Fecal metabolites of female and male mice across exercise intensities, negative ion mode

Mice of both sexes were left sedentary, given moderate exercise, or given high-intensity exercise, and their stool was collected at the end of the regimen. The study asked how exercise alters the gut microbiota and its ability to keep out methicillin-resistant Staphylococcus aureus. Fecal extracts were analysed by untargeted reverse-phase LC-MS/MS in negative mode. Fecal metabolites reflect diet, host secretions and bacterial metabolism together.

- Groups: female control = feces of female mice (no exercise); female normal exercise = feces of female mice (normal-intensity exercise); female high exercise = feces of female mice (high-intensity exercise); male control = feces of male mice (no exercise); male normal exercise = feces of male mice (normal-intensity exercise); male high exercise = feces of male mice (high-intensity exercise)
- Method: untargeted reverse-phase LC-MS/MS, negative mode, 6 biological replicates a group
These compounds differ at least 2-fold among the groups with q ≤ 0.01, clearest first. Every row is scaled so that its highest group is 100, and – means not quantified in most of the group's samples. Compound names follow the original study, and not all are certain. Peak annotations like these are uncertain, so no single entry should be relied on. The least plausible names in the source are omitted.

| metabolite | female control | female normal exercise | female high exercise | male control | male normal exercise | male high exercise |
| --- | --- | --- | --- | --- | --- | --- |
| PC 18:2_18:2 | 100 | 48 | 83 | 19 | 20 | 17 |
| Deoxyguanosine | 53 | 100 | 84 | 34 | 94 | 89 |
| Arginine | 39 | 58 | 35 | 26 | 100 | 81 |
| LPE 18:1 | 73 | 80 | 100 | 48 | 40 | 42 |
| LPE 20:4 | 91 | 86 | 100 | 67 | 40 | 45 |
| Citrulline | 41 | 96 | 100 | 49 | 70 | 59 |
| LPE 18:0 | 66 | 70 | 100 | 37 | 46 | 56 |
| Citric acid | 100 | 85 | 47 | 45 | 75 | 73 |

Several lysophosphatidylethanolamines (18:0, 18:1, 20:4) reach their highest levels in females given high-intensity exercise. PC 18:2_18:2 differs most by sex, running two- to fivefold higher in female than in male feces in every exercise group. Arginine peaks in males given moderate exercise.